**Arabidopsis thaliana ino80 mutant versus wild-type leaf metabolites 6 h after Botrytis cinerea inoculation (positive ion mode)**

The necrotrophic fungus Botrytis cinerea induces host cell death and feeds on dead plant tissue. Loss of INO80, the catalytic subunit of a nucleosome-remodelling complex, reduces Arabidopsis susceptibility to it. Leaves of ino80 and wild-type plants were compared 6 h after spore inoculation by untargeted reverse-phase LC-MS/MS in positive ion mode.

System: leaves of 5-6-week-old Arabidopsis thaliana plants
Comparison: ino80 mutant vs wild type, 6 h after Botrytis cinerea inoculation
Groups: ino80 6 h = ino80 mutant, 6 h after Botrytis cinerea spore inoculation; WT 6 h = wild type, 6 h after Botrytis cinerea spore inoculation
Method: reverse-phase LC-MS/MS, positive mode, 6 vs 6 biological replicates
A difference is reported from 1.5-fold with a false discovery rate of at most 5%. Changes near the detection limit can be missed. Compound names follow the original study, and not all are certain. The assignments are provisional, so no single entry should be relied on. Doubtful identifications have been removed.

Of 92 compounds compared, 6 were higher and 7 lower in “ino80 6 h” than in “WT 6 h”.

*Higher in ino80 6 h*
Pipecolic acid: 3.1×; AMP: 2.4×; Arginine: 1.9×; Glutamine: 1.8×; Nicotinic acid: 1.6×; 4-Hydroxycinnamic acid: 1.6×.

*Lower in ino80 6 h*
Sedoheptulose: 1.9×; Glycerophosphocholine: 1.9×; Jasmonic acid: 1.9×; Ascorbigen: 1.9×; MG 16:0: 1.7×; Pantothenic acid: 1.7×; Dehydroascorbic acid: 1.6×.

Pipecolic acid is about 3-fold higher in the mutant, accompanied by higher AMP, arginine and glutamine. Jasmonic acid, ascorbigen and dehydroascorbic acid are lower, a pattern that is also present before inoculation and so appears to be largely constitutive to the genotype.